## Polar metabolites in human plasma compared with whole blood after an overnight fast

Plasma and whole blood were taken from the same heparinised venous draws, collected at 9:00 from fasting adult volunteers, and analysed by negative-ion HILIC LC-MS. Plasma lacks the red cells, so metabolites confined to erythrocytes should fall sharply. Solutes that stay outside the cells should be relatively enriched.

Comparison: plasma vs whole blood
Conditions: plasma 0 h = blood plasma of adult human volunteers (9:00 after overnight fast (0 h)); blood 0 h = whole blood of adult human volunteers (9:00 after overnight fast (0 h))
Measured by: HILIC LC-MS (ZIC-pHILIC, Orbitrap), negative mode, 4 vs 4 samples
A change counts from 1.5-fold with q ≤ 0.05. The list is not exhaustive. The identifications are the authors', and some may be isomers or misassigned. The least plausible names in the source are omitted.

Of 47 compounds compared, 1 was higher and 20 lower in “plasma 0 h” than in “blood 0 h”.

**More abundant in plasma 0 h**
Citric acid: 1.8-fold.

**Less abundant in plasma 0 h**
Diphosphoglyceric acid: 1400-fold; 3-Phosphoglyceric acid: 71-fold; 6-Phosphogluconic acid: 70-fold; UDP-glucose: 28-fold; Glucose 6-phosphate: 25-fold; Pentose phosphate: 24-fold; GDP: 23-fold; Fructose 6-phosphate: 18-fold; UDP-glucuronic acid: 14-fold; UDP-N-acetylglucosamine: 8.1-fold; Sedoheptulose 7-phosphate: 7.6-fold; Gluconic acid: 7.5-fold; Aspartic acid: 4.9-fold; UTP: 4.8-fold.
Glutamic acid: 4.2-fold; Glycerol 2-phosphate: 3.1-fold; Malic acid: 3-fold; Citramalic acid: 2.5-fold; GMP: 1.8-fold; myo-Inositol: 1.6-fold.

The largest decreases in plasma are red-cell glycolytic and pentose phosphate intermediates, led by 2,3-diphosphoglyceric acid, 3-phosphoglyceric acid and 6-phosphogluconic acid, along with nucleotide sugars such as UDP-glucose. Phosphorylated compounds like these do not cross the red-cell membrane. Citric acid is higher in plasma.